## Stearamide

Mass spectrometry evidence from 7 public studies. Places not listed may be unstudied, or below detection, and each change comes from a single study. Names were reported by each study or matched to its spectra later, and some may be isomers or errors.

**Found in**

* blood plasma (Homo sapiens): 2 studies
* blood serum (Mus musculus): 2 studies
* rumen fluid (Capra hircus): 1 study
* feces (Mus musculus): 1 study
* quadriceps muscle (Mus musculus): 1 study